**PC 36:1**

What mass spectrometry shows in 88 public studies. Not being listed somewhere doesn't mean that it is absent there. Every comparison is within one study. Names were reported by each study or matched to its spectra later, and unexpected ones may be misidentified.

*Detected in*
- blood plasma (Homo sapiens); 8 studies
- blood serum (Homo sapiens); 7 studies
- liver (Mus musculus); 4 studies
- heart (Mus musculus); 4 studies
- shoot (Arabidopsis thaliana); 2 studies
- blood plasma (Macaca mulatta with Plasmodium knowlesi); 2 studies
- blood plasma (Mus musculus); 2 studies
- cultured cells (Saccharomyces cerevisiae); 2 studies
- embryo (Anopheles gambiae); 1 study
- root (Arabidopsis thaliana); 1 study
- seed (Arabidopsis thaliana); 1 study
- wing (Bombyx mori); 1 study
- blood serum (Bos taurus); 1 study
- young adult (Caenorhabditis elegans); 1 study
- adult (Caenorhabditis elegans); 1 study
- copepodite (Calanus helgolandicus with Calanus finmarchicus); 1 study
- lung (Canis lupus familiaris); 1 study
- lung (Canis lupus familiaris with Toxocara canis); 1 study
- seed (Chenopodium album); 1 study
- seed (Chenopodium formosanum); 1 study
- seed (Chenopodium quinoa); 1 study
- whole adult fly (Drosophila melanogaster); 1 study
- brain (Eleutheronema tetradactylum); 1 study
- blood plasma (Gadus morhua); 1 study
- Huh7 cells (Homo sapiens); 1 study
- iPSC-derived neural cells (Homo sapiens); 1 study
- skeletal muscle (Homo sapiens); 1 study
- heart left ventricle (Homo sapiens); 1 study
- breast cancer cell lines (Homo sapiens); 1 study
- neuroblastoma PDX-derived organoid cells (Homo sapiens); 1 study
- colon (Homo sapiens); 1 study
- tear fluid (Homo sapiens); 1 study
- urine (Homo sapiens); 1 study
- kidney (Homo sapiens); 1 study
- breast milk (Homo sapiens); 1 study
- colorectal cancer organoids (Homo sapiens); 1 study
- lung (Homo sapiens); 1 study
- HEK293 cells (Homo sapiens); 1 study
- THP-1 macrophages (Homo sapiens); 1 study
- esophageal squamous cell carcinoma cells (Homo sapiens); 1 study
- brain organoids (Homo sapiens); 1 study
- OVCAR-8 cells (Homo sapiens); 1 study
- corpus callosum (Homo sapiens); 1 study
- monocyte-derived macrophages (Homo sapiens with Mycobacterium tuberculosis); 1 study
- promastigotes (Leishmania donovani); 1 study
- colon (Macaca fascicularis); 1 study
- blood plasma (Macaca fascicularis with Plasmodium knowlesi); 1 study
- bone marrow plasma (Macaca fascicularis with Plasmodium knowlesi); 1 study
- blood plasma (Macaca mulatta with Plasmodium coatneyi); 1 study
- bone marrow plasma (Macaca mulatta with Plasmodium knowlesi); 1 study
- gastrocnemius muscle (Mus musculus); 1 study
- spleen B cells (Mus musculus); 1 study
- C2C12 cells (Mus musculus); 1 study
- blood serum (Mus musculus); 1 study
- colon contents (Mus musculus); 1 study
- colon contents (Mus musculus with Toxoplasma gondii); 1 study
- inner ear (Mus musculus); 1 study
- CD8-positive T cells (Mus musculus); 1 study
- brown adipose tissue (Mus musculus); 1 study
- trigeminal nerve (Mus musculus); 1 study
- alveolar macrophages (Mus musculus); 1 study
- ovary (Mytilus edulis); 1 study
- testis (Mytilus edulis); 1 study
- skeletal muscle satellite cells (Ovis aries); 1 study
- blood plasma (Rattus norvegicus); 1 study
- cultured cells (Schizosaccharomyces pombe); 1 study
- intestine (Seriola dumerili); 1 study
- leaf (Solanum lycopersicum); 1 study
- fruit pericarp (Solanum lycopersicum); 1 study

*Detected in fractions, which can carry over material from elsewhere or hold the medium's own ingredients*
- blood plasma, very-low-density lipoproteins (Homo sapiens); 1 study
- bone marrow, blood plasma (Macaca mulatta with Plasmodium knowlesi); 1 study
- BV-2 cells, culture medium (Mus musculus); 1 study
- hepatocytes, lipid droplets (Mus musculus); 1 study
- SK-N-SH cells, virions (Tick-borne encephalitis virus with Homo sapiens); 1 study
- cultured cells, culture medium (Trypanosoma congolense); 1 study
- culture medium (Trypanosoma congolense); 1 study

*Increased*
- splenic CD8+ T cells from 8-week-old C57BL/6J mice, cultured in vitro; 48 h activation vs naive (0 h): 2.5-fold (n=3)
- splenic CD8+ T cells from 8-week-old C57BL/6J mice, cultured in vitro; 96 h after activation vs naive (0 h): 3.7-fold (n=3)
- embryos laid by blood-fed Anopheles gambiae females; 36-38 h vs 4-6 h after laying, dsGFP control embryos: 2.2-fold (n=3)

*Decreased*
- human MDA-MB-231 breast cancer cells carrying a doxycycline-inducible STAT3 shRNA; doxycycline-induced STAT3 knockdown vs uninduced: 1.8-fold (n=3)